Stool metabolome of healthy adults by positive-ion LC-MS

Feces collected from adults with normal renal function, who served as controls in a study of anemia in chronic renal failure, were extracted with methanol and analysed by untargeted reversed-phase LC-MS in positive ion mode. This mode favours amines, amino acids, nucleobases and similar basic compounds, many of which in stool are made or modified by gut bacteria.

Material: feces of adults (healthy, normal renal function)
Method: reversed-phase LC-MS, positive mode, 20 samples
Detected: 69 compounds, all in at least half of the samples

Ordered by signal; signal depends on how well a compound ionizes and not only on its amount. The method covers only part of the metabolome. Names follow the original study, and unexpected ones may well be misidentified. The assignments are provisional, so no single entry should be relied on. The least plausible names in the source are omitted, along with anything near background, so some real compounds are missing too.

Isoleucine
Proline
Glutamic acid
Methionine
Pantothenic acid
Carnitine
N-Acetylputrescine
Lysine
Uracil
Threonine
Histamine
Pipecolic acid
Urocanic acid
i-Urobilin
N1-Acetylspermidine
Dimethylglycine
Cadaverine
GABA
Glutamine
12-Ketochenodeoxycholic acid
Spermidine
Thymine
Riboflavin
3-Methylxanthine
Thiamine
Nicotinamide
2-Aminoadipic acid
Tyramine
5-Hydroxyindoleacetic acid
3-Hydroxyanthranilic acid
Linoleic acid
Creatine
CAR 2:0
Arginine
9,10-DiHOME
Ornithine
Glycochenodeoxycholic acid
Pyridoxamine
Putrescine
Adenosine
Taurine
4-Guanidinobutanoic acid
Indole-3-acetic acid
7-Ketodeoxycholic acid
Deoxyadenosine
Caffeine
Gly-Leu
Biotin
Tryptamine
CAR 4:0
Cytosine
Histidine
Genistein
1-Methylhistidine
Glycerophosphocholine
Imidazoleacetic acid
Cytidine
Indolelactic acid
Theophylline
Pyridoxine
beta-Sitosterol
Deoxycytidine
Dihydrothymine
Phenylacetic acid
Theobromine
1-Methyladenosine
Uridine
1-Methylnicotinamide
Glycocholic acid

Free amino acids such as isoleucine, proline, glutamic acid and methionine dominate, consistent with bacterial protein breakdown in the colon. Bacterially derived amines (N-acetylputrescine, cadaverine, histamine, tyramine, spermidine) and i-urobilin, a bacterial breakdown product of bilirubin that colours stool, are also prominent. Dietary compounds such as caffeine, theobromine and genistein appear at low signal.